## Cuticular hydrocarbons of untreated adult male red flour beetles (Tribolium castaneum)

Insect cuticular hydrocarbons coat the body surface, reducing water loss and serving as contact signals. Virgin adult males of the outbred Croatia 1 strain were kept individually and left untreated as a handling control. They were extracted in hexane 18 h later, with several beetles pooled per sample, and analysed by gas chromatography with flame-ionisation detection.

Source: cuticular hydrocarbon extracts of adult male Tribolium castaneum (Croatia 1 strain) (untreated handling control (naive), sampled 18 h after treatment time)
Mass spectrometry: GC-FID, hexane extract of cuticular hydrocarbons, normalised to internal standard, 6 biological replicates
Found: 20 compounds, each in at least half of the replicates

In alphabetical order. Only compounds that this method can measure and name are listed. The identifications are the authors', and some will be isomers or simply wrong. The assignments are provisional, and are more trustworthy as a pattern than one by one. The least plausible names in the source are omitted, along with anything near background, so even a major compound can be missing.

10-Methylhexacosane or 11-Methylhexacosane or 12-Methylhexacosane
11,15-Dimethylheptacosane
11-Methylhentriacontane or 12-Methylhentriacontane or 13-Methylhentriacontane
11-Methylheptacosane
11-Methylnonacosane or 13-Methylnonacosane or 15-Methylnonacosane
12-Methyloctacosane or 13-Methyloctacosane or 14-Methyloctacosane
13-Methylheptacosane
3-Methylhentriacontane
3-Methylheptacosane
3-Methylhexacosane
3-Methylnonacosane
3-Methyloctacosane
4-Methyloctacosane
Hentriacontane
Heptacosane
Hexacosane
Nonacosane
Octacosane
Pentacosane
Triacontane

The profile consists of n-alkanes from C25 to C31 together with terminally branched (3- and 4-methyl) and internally branched methyl and dimethyl alkanes. Compounds were assigned by retention index without mass spectra, so positional isomers of internal methyl branches are given as alternatives.